Intracellular metabolites of Saccharomyces cerevisiae strains grown on glucose

Thirty-six Saccharomyces cerevisiae strains were grown in a defined glucose mineral medium to late exponential phase, and their intracellular metabolites were profiled. The strains are industrial isolates from bioethanol, food and brewing, environmental isolates from soil, plants and animals, laboratory strains, and clinical isolates. Cells were quickly filtered and quenched in cold methanol. The metabolites were derivatized with methyl chloroformate before gas chromatography–mass spectrometry, a method suited to amino acids and carboxylic acids.

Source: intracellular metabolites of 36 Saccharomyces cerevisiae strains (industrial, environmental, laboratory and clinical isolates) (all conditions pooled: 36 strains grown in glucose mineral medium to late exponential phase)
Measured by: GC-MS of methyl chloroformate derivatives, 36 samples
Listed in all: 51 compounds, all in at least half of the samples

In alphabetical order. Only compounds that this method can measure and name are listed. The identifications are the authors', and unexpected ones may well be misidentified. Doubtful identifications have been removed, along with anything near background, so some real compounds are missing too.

2-Aminoadipic acid
2-Isopropylmalic acid
2-Oxobutanoic acid
3-Methyl-2-oxovaleric acid
4-Aminobenzoic acid: detected in 33 of 36
Alanine
Asparagine
Aspartic acid
Capric acid
Caproic acid
Caprylic acid
cis-Aconitic acid
Citramalic acid
Citric acid
Cystathionine: detected in 27 of 36
Cysteine: detected in 35 of 36
Fumaric acid
GABA
Glutamic acid
Glutamine
Glutathione
Glycine
Histidine: detected in 35 of 36
Isocitric acid: detected in 23 of 36
Isoleucine
Lactic acid
Lauric acid
Leucine
Lysine: detected in 35 of 36
Malic acid
Methionine
Myristic acid
Myristoleic acid: detected in 32 of 36
N-Acetylglutamic acid
Nicotinamide
O-Acetylserine: detected in 35 of 36
Oleic acid
Ornithine: detected in 35 of 36
Palmitic acid
Palmitoleic acid
Phenylalanine
Phosphoenolpyruvic acid: detected in 35 of 36
Proline
Pyruvic acid
Serine
Stearic acid
Succinic acid
Threonine
Tryptophan: detected in 33 of 36
Tyrosine: detected in 35 of 36
Valine

The identifications include most proteinogenic amino acids, the TCA cycle intermediates citrate, cis-aconitate, isocitrate, succinate, fumarate and malate, and free saturated and monounsaturated fatty acids from caproic to oleic acid. Intermediates of branched-chain amino acid synthesis, such as 2-isopropylmalic acid, 3-methyl-2-oxovaleric acid and 2-oxobutanoic acid, also appear. So do citramalic acid, lysine-pathway 2-aminoadipic acid, the sulfur metabolites cystathionine and glutathione, and O-acetylserine. Methyl chloroformate derivatization is poorly suited to sugars and sugar phosphates.